**TG 18:0_18:1_22:4**

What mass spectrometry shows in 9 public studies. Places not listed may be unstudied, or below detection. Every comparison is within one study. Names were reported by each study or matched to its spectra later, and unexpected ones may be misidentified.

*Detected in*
liver (Mus musculus)	3 studies
blood plasma (Homo sapiens)	1 study
OVCAR-8 cells (Homo sapiens)	1 study
786-O cells (Homo sapiens)	1 study
bone marrow-derived osteoclasts (Mus musculus)	1 study
blood plasma (Mus musculus)	1 study
heart (Mus musculus)	1 study
liver (Sus scrofa)	1 study

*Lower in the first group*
Darapladib vs no inhibitor, both during 5 days of RANKL-induced osteoclast differentiation, in osteoclasts differentiated with RANKL from mouse bone marrow-derived macrophages: 4× (n=5)